**Phenanthrene-9,10-dione-treated versus vehicle-treated human Hep-G2 cells: HILIC positive-mode metabolites**

Hep-G2 human hepatoblastoma cells were exposed for 2 h to 24.8 µM phenanthrene-9,10-dione or to the DMSO vehicle; this dose was estimated to lower viability by 10%. Phenanthrene-9,10-dione is a quinone found in diesel exhaust particles. It redox-cycles, generating reactive oxygen species and consuming cellular reducing equivalents. Extracts were analysed by HILIC LC-MS in positive ion mode.

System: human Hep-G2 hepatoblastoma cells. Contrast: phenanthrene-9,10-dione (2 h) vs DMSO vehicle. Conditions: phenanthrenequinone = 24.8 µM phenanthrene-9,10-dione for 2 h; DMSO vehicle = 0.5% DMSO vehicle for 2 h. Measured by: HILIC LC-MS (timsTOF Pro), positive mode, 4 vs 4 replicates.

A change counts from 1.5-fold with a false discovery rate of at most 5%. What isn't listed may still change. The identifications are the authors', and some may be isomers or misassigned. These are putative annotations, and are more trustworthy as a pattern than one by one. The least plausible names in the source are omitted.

Of 61 compounds tested, 10 were higher and 10 lower in “phenanthrenequinone” than in “DMSO vehicle”.

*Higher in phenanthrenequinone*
{"Metabolite": "CDP-ethanolamine", "Fold": "8.2-fold", "Same direction in": "4/4", "q": "1e-06"}
{"Metabolite": "1-Methyladenosine", "Fold": "4-fold", "Same direction in": "4/4", "q": "4e-06"}
{"Metabolite": "CAR 16:0", "Fold": "4-fold", "Same direction in": "4/4", "q": "7e-06"}
{"Metabolite": "CAR 18:0", "Fold": "3.3-fold", "Same direction in": "4/4", "q": "2e-05"}
{"Metabolite": "CAR 2:0", "Fold": "2.6-fold", "Same direction in": "4/4", "q": "7e-06"}
{"Metabolite": "NADP+", "Fold": "2-fold", "Same direction in": "4/4", "q": 0.0004}
{"Metabolite": "Arginine", "Fold": "1.7-fold", "Same direction in": "4/4", "q": 0.002}
{"Metabolite": "Biotin", "Fold": "1.6-fold", "Same direction in": "4/4", "q": 0.0003}

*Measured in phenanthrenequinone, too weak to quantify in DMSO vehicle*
{"Metabolite": "9-Phenanthrol", "Replicates detected": "4/4"}
{"Metabolite": "N-Acetylglucosamine 6-phosphate", "Replicates detected": "4/4"}

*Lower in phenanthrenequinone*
{"Name": "NAD+", "Fold": "11-fold", "Same direction in": "4/4", "q": "7e-06"}
{"Name": "CAR 4:0", "Fold": "9.4-fold", "Same direction in": "4/4", "q": "4e-06"}
{"Name": "dAMP", "Fold": "6.1-fold", "Same direction in": "4/4", "q": "4e-05"}
{"Name": "UMP", "Fold": "3.7-fold", "Same direction in": "4/4", "q": "2e-05"}
{"Name": "Nicotinamide", "Fold": "3.5-fold", "Same direction in": "4/4", "q": "4e-05"}
{"Name": "AMP", "Fold": "2.8-fold", "Same direction in": "4/4", "q": 0.001}
{"Name": "CAR 6:0", "Fold": "2.2-fold", "Same direction in": "4/4", "q": "2e-05"}
{"Name": "UDP-N-acetylglucosamine", "Fold": "1.8-fold", "Same direction in": "4/4", "q": 0.0004}
{"Name": "S-Adenosylmethionine", "Fold": "1.5-fold", "Same direction in": "4/4", "q": 0.002}

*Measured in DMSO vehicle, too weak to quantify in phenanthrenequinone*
{"Metabolite": "Phosphocreatine", "Replicates detected": "4/4"}

NAD+ falls about tenfold and phosphocreatine is not detected in treated cells, while long-chain acylcarnitines and CDP-ethanolamine rise. 9-Phenanthrol, detected only in treated cells, is probably derived from the added quinone.